## PA 18:0_18:2

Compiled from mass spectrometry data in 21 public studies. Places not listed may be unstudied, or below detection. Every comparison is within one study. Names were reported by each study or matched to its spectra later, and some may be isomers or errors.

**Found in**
- jejunum (Bos grunniens): 1 study
- jejunum (Bos grunniens with Escherichia coli): 1 study
- jejunum (Bos grunniens with Escherichia coli with Pediococcus pentosaceus): 1 study
- colostrum (Bos taurus): 1 study
- root (Brassica rapa): 1 study
- seed (Camellia weiningensis): 1 study
- lung (Canis lupus familiaris): 1 study
- lung (Canis lupus familiaris with Toxocara canis): 1 study
- seed (Coffea arabica): 1 study
- mycelium (Fusarium oxysporum): 1 study
- mycelium (Glomerella cingulata): 1 study
- HCT116 cells (Homo sapiens): 1 study
- kidney (Homo sapiens): 1 study
- breast milk (Homo sapiens): 1 study
- liver (Mus musculus): 1 study
- RAW264.7 cells (Mus musculus): 1 study
- BV-2 cells (Mus musculus): 1 study
- 4T1 tumor (Mus musculus): 1 study
- heart (Mus musculus): 1 study
- blood serum (Mus musculus): 1 study
- bone marrow-derived megakaryocytes (Mus musculus): 1 study
- blood serum (Rattus norvegicus): 1 study
- berry (Vitis vinifera): 1 study
- fermented vegetable (microbial community with Brassica napus with Allium chrysanthum): 1 study

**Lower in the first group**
- liver of young male C57BL/6J mice; modified 30% cellulose fiber diet vs regular diet: 2x (n=5)
- liver of young male C57BL/6J mice; 30% inulin fiber diet vs regular diet: 2.3x (n=5)